Fecal metabolites of mice with DSS colitis treated with paeonol or sulfasalazine

Male BALB/c mice drank 3% dextran sulfate sodium (DSS) for seven days. DSS damages the colonic epithelium and causes a colitis that resembles human ulcerative colitis. During this week, some mice were also gavaged twice daily with paeonol, a phenolic compound from tree peony root bark, at 50 or 100 mg/kg, or with the standard colitis drug sulfasalazine. Feces collected on day 7 from these groups and from vehicle-only healthy controls were measured with a targeted UPLC-MS/MS metabolite panel.

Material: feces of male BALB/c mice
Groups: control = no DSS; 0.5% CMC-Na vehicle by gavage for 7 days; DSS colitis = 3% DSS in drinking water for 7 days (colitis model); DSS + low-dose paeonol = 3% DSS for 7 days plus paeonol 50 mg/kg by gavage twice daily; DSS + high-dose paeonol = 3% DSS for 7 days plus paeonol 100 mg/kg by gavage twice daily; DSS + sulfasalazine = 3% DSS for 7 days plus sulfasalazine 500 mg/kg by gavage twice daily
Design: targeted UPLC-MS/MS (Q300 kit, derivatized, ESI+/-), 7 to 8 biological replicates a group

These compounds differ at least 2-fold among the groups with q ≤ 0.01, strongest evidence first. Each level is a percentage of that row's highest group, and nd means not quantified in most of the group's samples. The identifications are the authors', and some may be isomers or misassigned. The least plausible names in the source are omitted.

| Metabolite | control | DSS colitis | DSS + low-dose paeonol | DSS + high-dose paeonol | DSS + sulfasalazine |
| --- | --- | --- | --- | --- | --- |
| Isolithocholic acid | 100 | 1 | 59 | 40 | 13 |
| Lithocholic acid | 100 | 2 | 63 | 62 | 15 |
| Dimethylglycine | 30 | 100 | 31 | 6 | 50 |
| Indole-3-propionic acid | 100 | 6 | 6 | 64 | 3 |
| Hydroxyphenyllactic acid | 11 | 20 | 76 | 100 | 45 |
| Glycodeoxycholic acid | 41 | 6 | 33 | 100 | 27 |
| omega-Muricholic acid | 35 | 8 | 31 | 100 | 52 |
| 3-Hydroxybutyric acid | 15 | 100 | 39 | 5 | 49 |
| Taurochenodeoxycholic acid | 100 | 4 | 24 | 49 | 54 |
| alpha-Linolenic acid | 100 | 20 | 58 | 72 | 55 |
| 3-Hydroxyphenylacetic acid | 85 | 10 | 90 | 100 | 7 |
| Homovanillic acid | 21 | 35 | 71 | 100 | 32 |
| Phenyllactic acid | 11 | 21 | 67 | 100 | 27 |
| CAR 2:0 | 8 | 100 | 57 | 19 | 27 |
| beta-Muricholic acid | 17 | 8 | 20 | 100 | 53 |
| 2-Hydroxybutyric acid | 26 | 100 | 39 | 28 | 41 |
| Carnitine | 19 | 100 | 39 | 17 | 60 |
| 2-Aminobutyric acid | 39 | 100 | 20 | 36 | 54 |
| Arachidonic acid | 40 | 100 | 32 | 19 | 38 |
| Adrenic acid | 25 | 100 | 42 | 28 | 57 |
| Citrulline | 70 | 51 | 27 | 100 | 43 |
| 3-Hydroxyisovaleric acid | 82 | 22 | 56 | 100 | 62 |
| Chenodeoxycholic acid | 100 | 15 | 21 | 67 | 42 |
| Isobutyric acid | 60 | 17 | 59 | 100 | 57 |
| Ursodeoxycholic acid | 75 | 19 | 16 | 100 | 53 |
| 2-Hydroxyisobutyric acid | 21 | 100 | 50 | 29 | 46 |
| Norcholic acid | 29 | 25 | 26 | 53 | 100 |
| Asparagine | 40 | 22 | 12 | 100 | 85 |
| Hydrocinnamic acid | 100 | 14 | 76 | 47 | 39 |
| Homoserine | 72 | 32 | 80 | 58 | 100 |
| Glycolic acid | 30 | 100 | 83 | 58 | 76 |
| 2-Hydroxy-3-methylbutyric acid | 28 | 100 | 44 | 54 | 43 |
| EPA | 100 | 32 | 61 | 59 | 46 |
| Itaconic acid | 100 | 37 | 32 | 87 | 31 |
| Phenylpyruvic acid | 80 | 100 | 61 | 62 | 30 |
| 2-Oxoglutaric acid | 49 | 100 | 54 | 40 | 26 |
| 2-Methylbutyric acid | 65 | 17 | 26 | 100 | 57 |
| Hyodeoxycholic acid | 92 | 22 | 53 | 100 | 64 |
| Histidine | 29 | 100 | 29 | 27 | 19 |
| Aconitic acid | 38 | 100 | 76 | 16 | 16 |
| Nonanoic acid | 31 | 100 | 62 | 38 | 38 |
| 3-Oxocholic acid | 49 | 27 | 35 | 89 | 100 |
| Myristoleic acid | 100 | 48 | 64 | 62 | 30 |
| Dihomo-gamma-linolenic acid | 42 | 100 | 53 | 29 | 99 |
| Propionic acid | 61 | 23 | 100 | 85 | 78 |
| Lactic acid | 25 | 100 | 47 | 34 | 53 |
| Fructose | 42 | 100 | 39 | 32 | 43 |
| Valine | 35 | 100 | 24 | 40 | 66 |
| Suberic acid | 100 | 34 | 62 | 54 | 58 |
| Heptanoic acid | 40 | 100 | 60 | 37 | 34 |
| Glycine | 37 | 100 | 28 | 40 | 40 |
| 3-(3-Hydroxyphenyl)-3-hydroxypropanoic acid | 28 | 44 | 100 | 91 | 48 |
| Alanine | 51 | 100 | 35 | 56 | 46 |
| Arginine | 54 | 100 | 77 | 37 | 41 |
| FA 22:5 | 71 | 100 | 56 | 47 | 59 |
| Pyroglutamic acid | 54 | 100 | 36 | 79 | 48 |
| Citramalic acid | 48 | 44 | 100 | 80 | 90 |
| N-Acetylglucosamine | 48 | 86 | 80 | 44 | 100 |
| Crotonic acid | 60 | 100 | 70 | 44 | 56 |
| Glutamic acid | 70 | 100 | 45 | 89 | 54 |
| Linoleic acid | 100 | 46 | 82 | 66 | 61 |

The secondary bile acids lithocholic and isolithocholic acid peak in healthy controls and fall to near the lowest level with DSS alone. They partly recover with either paeonol dose but stay low with sulfasalazine. Indole-3-propionic acid, a tryptophan product of gut bacteria, follows a similar pattern, recovering only with high-dose paeonol, whereas carnitine and acetylcarnitine peak in the DSS-only group.